## Serum metabolites across wild-type, ApcMin/+ and berberine- or Wumei Wan-treated ApcMin/+ mice, positive ion mode

ApcMin/+ mice develop multiple intestinal adenomas because of a truncating Apc mutation. Male ApcMin/+ mice on a 60% fat diet were gavaged daily for 10 weeks with water, berberine (100 mg/kg) or the Coptis-containing herbal formula Wumei Wan (17 g/kg). Wild-type C57BL/6J mice on the same diet received water.

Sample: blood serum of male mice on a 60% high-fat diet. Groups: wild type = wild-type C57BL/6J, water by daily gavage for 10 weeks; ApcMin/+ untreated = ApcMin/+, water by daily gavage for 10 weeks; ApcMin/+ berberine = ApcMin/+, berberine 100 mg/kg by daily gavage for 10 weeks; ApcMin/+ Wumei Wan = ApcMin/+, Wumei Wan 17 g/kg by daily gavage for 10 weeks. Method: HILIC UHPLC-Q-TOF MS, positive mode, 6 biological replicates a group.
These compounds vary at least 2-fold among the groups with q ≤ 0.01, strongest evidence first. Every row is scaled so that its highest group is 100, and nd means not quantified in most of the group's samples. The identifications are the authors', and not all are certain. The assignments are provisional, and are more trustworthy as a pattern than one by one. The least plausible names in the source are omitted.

Arg-Pro: wild type = 7, ApcMin/+ untreated = 100, ApcMin/+ berberine = 19, ApcMin/+ Wumei Wan = 24; CAR 5:0: wild type = 17, ApcMin/+ untreated = 100, ApcMin/+ berberine = 40, ApcMin/+ Wumei Wan = 58; Trimethylamine N-oxide: wild type = 12, ApcMin/+ untreated = 100, ApcMin/+ berberine = 75, ApcMin/+ Wumei Wan = 31; DG 16:0_18:1: wild type = 23, ApcMin/+ untreated = 69, ApcMin/+ berberine = 100, ApcMin/+ Wumei Wan = 80; Phenylalanine: wild type = 23, ApcMin/+ untreated = 100, ApcMin/+ berberine = 88, ApcMin/+ Wumei Wan = 67; CAR 16:0;OH: wild type = 25, ApcMin/+ untreated = 83, ApcMin/+ berberine = 100, ApcMin/+ Wumei Wan = 83; Threonine: wild type = 16, ApcMin/+ untreated = 100, ApcMin/+ berberine = 39, ApcMin/+ Wumei Wan = 55; Pro-Hyp: wild type = 57, ApcMin/+ untreated = 100, ApcMin/+ berberine = 35, ApcMin/+ Wumei Wan = 26; 3-Aminoisobutyric acid: wild type = 27, ApcMin/+ untreated = 100, ApcMin/+ berberine = 35, ApcMin/+ Wumei Wan = 53; DG 18:1_18:2: wild type = 35, ApcMin/+ untreated = 61, ApcMin/+ berberine = 78, ApcMin/+ Wumei Wan = 100; 5-Aminovaleric acid betaine: wild type = 100, ApcMin/+ untreated = 85, ApcMin/+ berberine = 49, ApcMin/+ Wumei Wan = 41; DG 18:2_18:2: wild type = 38, ApcMin/+ untreated = 59, ApcMin/+ berberine = 94, ApcMin/+ Wumei Wan = 100; Cholesterol: wild type = 41, ApcMin/+ untreated = 100, ApcMin/+ berberine = 75, ApcMin/+ Wumei Wan = 93; Glycerophosphocholine: wild type = 100, ApcMin/+ untreated = 47, ApcMin/+ berberine = 58, ApcMin/+ Wumei Wan = 55; CAR 3:0: wild type = 37, ApcMin/+ untreated = 52, ApcMin/+ berberine = 68, ApcMin/+ Wumei Wan = 100; Nicotinamide: wild type = 100, ApcMin/+ untreated = 52, ApcMin/+ berberine = 58, ApcMin/+ Wumei Wan = 44; FA 18:3: wild type = 100, ApcMin/+ untreated = 46, ApcMin/+ berberine = 62, ApcMin/+ Wumei Wan = 48.

The dipeptide Arg-Pro, valerylcarnitine (CAR 5:0), threonine and trimethylamine N-oxide peak in untreated ApcMin/+ mice. Arg-Pro and CAR 5:0 are lower in both treated groups. Glycerophosphocholine and nicotinamide are highest in wild-type mice, and several diacylglycerols are highest in the treated groups.